**Metabolites detected in the phloem zone of aspen (Populus tremula) stems, negative-mode LC-MS**

Blocks of stem tissue were taken in midsummer from mature aspen trees of a single clone growing in northern Sweden. Thin tangential cryosections were cut through the wood-forming zone, and the outermost section, covering the phloem and surrounding extraxylary tissue, was profiled by reversed-phase LC-MS. Aspen and other Salicaceae accumulate salicinoids, phenolic glycosides built on salicin that act as defence compounds. Many names are putative annotations from MS/MS spectral similarity.

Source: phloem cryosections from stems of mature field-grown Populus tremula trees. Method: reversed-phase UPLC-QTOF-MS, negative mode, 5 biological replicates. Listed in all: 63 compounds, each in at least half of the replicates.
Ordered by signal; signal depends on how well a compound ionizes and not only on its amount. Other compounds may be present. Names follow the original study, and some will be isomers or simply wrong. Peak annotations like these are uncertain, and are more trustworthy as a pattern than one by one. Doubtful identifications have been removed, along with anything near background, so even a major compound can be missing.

| rank | metabolite |
| --- | --- |
| 1 | Populoside B |
| 2 | 2'-O-5-Hydroxyferuloylsalicin |
| 3 | 4'-O-Feruloylsalicin |
| 4 | Caffeoylshikimic acid |
| 5 | HCH-salicortin |
| 6 | Sinapoylsalicin |
| 7 | 5-Hydroxyconiferaldehyde arabinopyranosyl-(1-6)-glucopyranoside |
| 8 | Salicortin |
| 9 | Taxifolin arabinoside |
| 10 | Coumaroyltremuloidin |
| 11 | 4'-O-Caffeoylsalicin |
| 12 | Salirepin |
| 13 | Androsin |
| 14 | p-Coumaroylsalicortin |
| 15 | G(8-O-4)G(8-O-4)S(8-5)G |
| 16 | Coumaroyl galactosylglycerol |
| 17 | Caffeoylsalicortin |
| 18 | Feruloyl salicyloylsalicin |
| 19 | G(t8-O-4)G(8-5)G |
| 20 | DGDG 16:0_18:2 |
| 21 | Syringic acid glucoside |
| 22 | Populoside |
| 23 | Salicyloylsalicin glucoside |
| 24 | Feruloyl glucoside |
| 25 | PE 16:0_18:2 |
| 26 | Salicylic acid glucoside |
| 27 | Proanthocyanidin |
| 28 | Salicin |
| 29 | 4-Coumaroylshikimic acid |
| 30 | Caffeoylsalirepin |
| 31 | Gentisic acid 2-O-glucoside |
| 32 | Salicyloylsalicin |
| 33 | 1-O-Galloylglucose |
| 34 | Grandidentatin III |
| 35 | Methylgallocatechin glucoside |
| 36 | Vanilloylsalirepin |
| 37 | Isosalicin |
| 38 | Coumaroyl glucoside |
| 39 | LPE 16:0 |
| 40 | HCH-tremulacin |
| 41 | DGDG 18:3_18:3 |
| 42 | DGDG 18:2_18:2 |
| 43 | Hydroxybenzoic acid |
| 44 | Feruloyltremuloidin |
| 45 | PE 16:0_18:3 |
| 46 | Dihydroxybenzoic acid salicyl-6-hydroxy-2-cyclohexen-on-oyl ester |
| 47 | Feruloylsalicortin |
| 48 | Caffeoyltremuloidin |
| 49 | LPE 18:2 |
| 50 | Vanillic acid glucoside |
| 51 | 1,2-Dihydroxy-4-methylcyclohexa-3,5-diene-1-carboxylic acid glucoside |
| 52 | Catechin |
| 53 | 2'-O- or 6'-O-Feruloyl hydroxybenzoic acid glucoside |
| 54 | Grandidentatin |
| 55 | Coumaroylpopuloside |
| 56 | 2-Hydroxybehenic acid |
| 57 | Hydroxybenzoic acid salicyl-6-hydroxy-2-cyclohexen-on-oyl ester |
| 58 | Daucosterol |
| 59 | MGDG 18:2_18:2 |
| 60 | Tremulacin |
| 61 | Cer 18:1;O3/24:0;O |
| 62 | PE 18:2_18:2 |
| 63 | MGDG 18:2_18:3 |

Salicin esters carrying hydroxycinnamoyl groups, such as populoside B and feruloylsalicin, lead the list, with salicortin and its derivatives close behind. Caffeoylshikimic acid, a phenylpropanoid intermediate, ranks near the top. The section spans phloem and other bark tissue, so it is not a pure phloem sample.